# Small polar metabolites in human red blood cells after an overnight fast, negative-ion HILIC LC-MS

Red blood cells were pelleted from heparinised venous blood, drawn at 9:00 from fasting adult volunteers, by low-speed centrifugation. The pellet was quenched in cold methanol and its polar metabolites were measured by hydrophilic-interaction LC-MS in negative-ion mode. Mature red cells lack nuclei and mitochondria and rely on glycolysis and the pentose phosphate pathway.

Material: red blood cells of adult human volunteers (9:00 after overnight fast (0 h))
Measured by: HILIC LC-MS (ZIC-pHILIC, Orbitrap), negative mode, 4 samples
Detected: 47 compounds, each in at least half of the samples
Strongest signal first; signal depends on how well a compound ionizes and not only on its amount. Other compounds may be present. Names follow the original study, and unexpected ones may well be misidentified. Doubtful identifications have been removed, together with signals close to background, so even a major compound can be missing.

Diphosphoglyceric acid; Uric acid; 1,5-Anhydroglucitol; Glucose; Glutamine; Gluconic acid; Leucine; Isoleucine; Taurine; UDP-glucose; Glutamic acid; Valine; Glucose 6-phosphate; 3-Phosphoglyceric acid; Threonine; Creatinine; Malic acid; Lysine; Chenodeoxycholic acid; Aspartic acid; Glycochenodeoxycholic acid; Citric acid; UDP-N-acetylglucosamine; Indoxyl sulfate; Citramalic acid; Proline; Asparagine; Fructose 6-phosphate; Methionine; Ornithine.
Serine; myo-Inositol; UDP-glucuronic acid; Uridine; Glyceric acid; Glycerol 2-phosphate; 6-Phosphogluconic acid; GDP; 2-Oxoglutaric acid; Pentose phosphate; UTP; Succinic acid; Xanthine; Sedoheptulose 7-phosphate; N-Acetylaspartic acid; GMP; Quinolinic acid.

2,3-Diphosphoglyceric acid dominates the list, as expected for erythrocytes. Glycolytic and pentose phosphate intermediates such as glucose 6-phosphate, 3-phosphoglyceric acid and 6-phosphogluconic acid are also present, together with nucleotide sugars. The plasma compounds glycochenodeoxycholic acid and indoxyl sulfate are present too, indicating that the low-speed spin leaves some plasma in the cell pellet.